Title: Small-molecule composition of loquat (Eriobotrya japonica) floral nectar, negative-ion mode

Floral nectar was drawn from loquat flowers with glass micro-capillaries on winter mornings in Anhui Province, China. Each day's nectar was pooled and then filtered to remove pollen and debris. Metabolites were measured by widely targeted UPLC-MS/MS on a triple quadrupole in MRM mode, with this page covering compounds ionised in negative mode.

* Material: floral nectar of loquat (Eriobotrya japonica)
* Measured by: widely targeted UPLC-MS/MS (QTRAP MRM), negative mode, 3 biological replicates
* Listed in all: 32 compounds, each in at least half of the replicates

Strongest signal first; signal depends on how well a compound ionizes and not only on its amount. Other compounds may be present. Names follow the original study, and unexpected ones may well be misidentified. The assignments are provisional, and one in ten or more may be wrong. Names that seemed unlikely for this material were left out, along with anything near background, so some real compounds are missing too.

rank	name
1	Citric acid
2	Chlorogenic acid (tentative)
3	Neochlorogenic acid (tentative)
4	Cryptochlorogenic acid (tentative)
5	Fructose (tentative)
6	Isocitric acid
7	Malic acid (tentative)
8	5-p-Coumaroylquinic acid
9	Maltose (tentative)
10	Succinic acid (tentative)
11	4-Hydroxybenzoic acid
12	Quinic acid
13	Sorbitol
14	Ferulic acid (tentative)
15	2-Isopropylmalic acid
16	Protocatechuic acid (tentative)
17	Tryptophan
18	4-Hydroxybenzaldehyde
19	Vanillic acid
20	Fumaric acid
21	Xanthine
22	2-Oxoglutaric acid
23	Caffeic acid
24	Hyperoside
25	Arabinose (tentative)
26	Uridine
27	Phenyllactic acid
28	Cinnamic acid
29	Abscisic acid
30	Catechin
31	Dihydrophaseic acid
32	FA 16:1 (tentative)

Citric acid leads the list, followed by three caffeoylquinic acid isomers (chlorogenic, neochlorogenic and cryptochlorogenic acid). Other organic acids such as isocitric and malic acid come close behind, as does 5-p-coumaroylquinic acid; these hydroxycinnamate esters are typical of Rosaceae tissues.